gamma-Glu-Gln

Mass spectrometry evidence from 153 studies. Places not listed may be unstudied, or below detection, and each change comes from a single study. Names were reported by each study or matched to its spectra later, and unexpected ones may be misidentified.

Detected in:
  blood plasma (Homo sapiens) — 17 studies
  blood serum (Mus musculus) — 14 studies
  blood serum (Homo sapiens) — 11 studies
  liver (Mus musculus) — 10 studies
  feces (Homo sapiens) — 8 studies
  feces (Mus musculus) — 6 studies
  blood plasma (Mus musculus) — 5 studies
  cecal contents (Mus musculus) — 4 studies
  saliva (Homo sapiens) — 3 studies
  colon (Mus musculus) — 3 studies
  blood serum (Rattus norvegicus) — 3 studies
  head (Drosophila melanogaster) — 2 studies
  blood serum (Gallus gallus) — 2 studies
  breast milk (Homo sapiens) — 2 studies
  gastrocnemius muscle (Mus musculus) — 2 studies
  brain (Mus musculus) — 2 studies
  liver (Oncorhynchus mykiss) — 2 studies
  cecal content (Rattus norvegicus) — 2 studies
  intestinal contents (Acrossocheilus fasciatus) — 1 study
  seed (Amaranthus caudatus) — 1 study
  jejunal contents (Anas platyrhynchos) — 1 study
  taproot (Beta vulgaris) — 1 study
  blood serum (Bos taurus) — 1 study
  skeletal muscle (Capra hircus) — 1 study
  ovary (Capra hircus) — 1 study
  uterus (Capra hircus) — 1 study
  antler tip mesenchyme (Cervus nippon) — 1 study
  hindgut (Cyprinus carpio) — 1 study
  hindgut (Cyprinus carpio with Aeromonas hydrophila) — 1 study
  intestinal contents (Cyprinus carpio) — 1 study
  mycelium (Cytospora chrysosperma) — 1 study
  blood serum (Felis catus) — 1 study
  feces (Felis catus) — 1 study
  cecal contents (Gallus gallus) — 1 study
  cecum (Gallus gallus) — 1 study
  liver (Gallus gallus) — 1 study
  HEK293 cells (Homo sapiens) — 1 study
  liver (Homo sapiens) — 1 study
  colorectal tumor (Homo sapiens) — 1 study
  NCI-H28 cells (Homo sapiens) — 1 study
  urine (Homo sapiens) — 1 study
  colostrum (Homo sapiens) — 1 study
  diabetic foot ulcer (Homo sapiens with Staphylococcus aureus) — 1 study
  AGS cells (Homo sapiens) — 1 study
  monocytes (Homo sapiens) — 1 study
  breast (Homo sapiens) — 1 study
  bronchial epithelial lining fluid (Homo sapiens) — 1 study
  sputum (Homo sapiens) — 1 study
  Ramos cells (Homo sapiens) — 1 study
  B cells (Homo sapiens with Human gammaherpesvirus 4) — 1 study
  PC-3M cells (Homo sapiens) — 1 study
  skin (Homo sapiens) — 1 study
  patient-derived xenograft tumor (Homo sapiens with Mus musculus) — 1 study
  breast tumor (Homo sapiens) — 1 study
  leukocytes (Homo sapiens) — 1 study
  blood plasma (Homo sapiens with Trypanosoma brucei) — 1 study
  MCF-7 cells (Homo sapiens) — 1 study
  MDA-MB-231 cells (Homo sapiens) — 1 study
  glioblastoma xenograft (Homo sapiens with Mus musculus) — 1 study
  pancreas (Homo sapiens) — 1 study
  Panc 10.05 cells (Homo sapiens) — 1 study
  cultured cells (Komagataella phaffii) — 1 study
  seed (Medicago truncatula) — 1 study
  heart left ventricle (Mus musculus) — 1 study
  hepatocellular carcinoma (Mus musculus) — 1 study
  tumor-associated macrophages (Mus musculus) — 1 study
  intestinal contents (Mus musculus) — 1 study
  colon contents (Mus musculus) — 1 study
  lung (Mus musculus) — 1 study
  stomach (Mus musculus) — 1 study
  kidney (Mus musculus) — 1 study
  NIH-3T3 cells (Mus musculus) — 1 study
  epididymal white adipose tissue (Mus musculus) — 1 study
  skeletal muscle (Mus musculus) — 1 study
  visceral white adipose tissue (Mus musculus) — 1 study
  embryonic stem cells (Mus musculus) — 1 study
  prostate (Mus musculus) — 1 study
  placenta (Mus musculus) — 1 study
  fetal serum (Mus musculus) — 1 study
  cerebral cortex (Mus musculus) — 1 study
  quadriceps muscle (Mus musculus) — 1 study
  striatum (Mus musculus) — 1 study
  heart (Mus musculus) — 1 study
  grain (Oryza sativa) — 1 study
  longissimus dorsi muscle (Ovis aries) — 1 study
  mycelium (Penicillium italicum) — 1 study
  feces (Rattus norvegicus) — 1 study
  liver (Rattus norvegicus) — 1 study
  kidney (Rattus norvegicus) — 1 study
  cultured cells (Saccharomyces cerevisiae) — 1 study
  blood serum (Sus scrofa) — 1 study
  heart (Sus scrofa) — 1 study
  seed (Vicia faba) — 1 study
  supragingival dental plaque (microbial community with Homo sapiens) — 1 study

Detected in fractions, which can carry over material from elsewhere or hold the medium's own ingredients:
  cultured cells, culture medium (Enterococcus faecalis) — 1 study
  gastric cancer organoids, culture medium (Homo sapiens) — 1 study
  cultured cells, culture medium (Klebsiella aerogenes) — 1 study
  cultured cells, culture medium (Limosilactobacillus fermentum) — 1 study
  cultured cells, culture medium (Morganella morganii) — 1 study
  cultured cells, culture medium (Proteus mirabilis) — 1 study
  cultured cells, culture medium (Providencia stuartii) — 1 study
  cultured cells, culture medium (Saccharomyces cerevisiae) — 1 study

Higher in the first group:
  6 months vs baseline (under 16 weeks), vaginally delivered non-allergic infants, in feces of human infants at risk of allergy: 1.9× (n=39)
  12 months vs 6 months, vaginally delivered non-allergic infants, in feces of human infants at risk of allergy: 3.6× (n=39)
  alimentary small cell lymphoma vs healthy, in feces of pet cats: 4.9× (n=11)
  high sugar diet (7 days) vs control diet, both refed with glucose, in heads of adult male Drosophila melanogaster (w1118CS): 2.9× (n=5)
  ErbB2 knock-in plus ERRα knockout vs wild type, in hearts of 15-week-old male FVB mice: 1.6× (n=8)
  mild to moderate hepatic steatosis vs healthy liver, in liver of 90-week-old Rhode Island Red hens: 4.3× (n=7)
  oligomycin (1 µM overnight) vs untreated, BCR knockout, in human Ramos Burkitt lymphoma cells: 2.9× (n=4)
  high-fat diet vs standard diet, wild type, in skeletal muscle of adult male C57BL/6J mice: 1.6× (n=5)
  chronic venous ulcer edge vs unwounded skin, in skin biopsies from the lower leg of older human adults: 1.8× (n=9)

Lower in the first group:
  transplant recipients at acute GVHD onset vs healthy sibling donors, in human EDTA blood plasma from adults in HLA-identical sibling stem cell transplant pairs: 1.7× (n=26)
  high-dose Artemisia argyi aqueous extract pretreatment vs none, both given intratracheal LPS, in serum of male C57BL/6 mice: 1.6× (n=5)
  chronic hepatitis B immune tolerant phase vs healthy, in human blood serum: 1.6× (n=18)
  chronic hepatitis B inactive carrier phase vs healthy, in human blood serum: 1.6× (n=19)
  podophyllotoxin (20 mg/kg/day) vs control, in kidney of Sprague-Dawley rats: 1.8× (n=7)
  methylation-defective PKM2 (3RK) vs wild-type PKM2, both re-expressed in PKM2 knockout cells, in human MCF-7 breast cancer cells: 1.9× (n=4)
  PDAC tumor vs non-tumor pancreatic tissue, in pancreatic tissue from patients with pancreatic ductal adenocarcinoma: 2.7× (n=33)
  Hi-MYC vs wild type, both on control diet, in dorsolateral prostate lobes of 24-week-old FVB mice: 2.4× (n=6)
  Hi-MYC vs wild type, both on high-fat diet, in dorsolateral prostate lobes of 24-week-old FVB mice: 2× (n=6)
  BCR knockout vs wild type, both with oligomycin (1 µM overnight), in human Ramos Burkitt lymphoma cells: 1.6× (n=4)
  cultivar Emerald Tassels vs Coral Fountain, in mature grains of Amaranthus caudatus: 1.9× (n=3)